**Serum metabolites in male C57BL/6 mice given oral ochratoxin A versus vehicle**

Ochratoxin A is a mycotoxin made by Aspergillus and Penicillium moulds that contaminates cereals and other foods. It is known mainly for kidney and liver toxicity and has also been linked to gut inflammation and cognitive impairment. Young adult male mice were gavaged every other day for four weeks with either ochratoxin A or the bicarbonate–water vehicle. Serum was then profiled by untargeted reverse-phase LC-MS in negative ion mode.

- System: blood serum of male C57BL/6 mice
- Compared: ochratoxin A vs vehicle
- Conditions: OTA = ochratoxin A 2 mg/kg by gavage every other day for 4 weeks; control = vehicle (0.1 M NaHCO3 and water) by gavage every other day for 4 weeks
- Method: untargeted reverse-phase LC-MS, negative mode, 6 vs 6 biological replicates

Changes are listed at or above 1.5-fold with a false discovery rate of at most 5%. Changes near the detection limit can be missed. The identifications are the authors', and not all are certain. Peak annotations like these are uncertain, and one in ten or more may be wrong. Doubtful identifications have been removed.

Of 33 compounds compared, none was higher and 1 lower in “OTA” than in “control”.

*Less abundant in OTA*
Tryptophan: 2.4×, 6/6 agree.

Tryptophan was lower in serum after ochratoxin A exposure. Tryptophan is an essential amino acid and the precursor of serotonin and kynurenine-pathway metabolites, so a drop in its circulating pool could bear on serotonin supply.